Title: Cer 18:0;O3/18:0

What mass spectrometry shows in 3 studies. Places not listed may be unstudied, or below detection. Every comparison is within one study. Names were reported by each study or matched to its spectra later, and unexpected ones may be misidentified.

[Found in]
* cultured cells (Candida albicans) — 1 study
* blood serum (Mus musculus) — 1 study
* feces (Mus musculus) — 1 study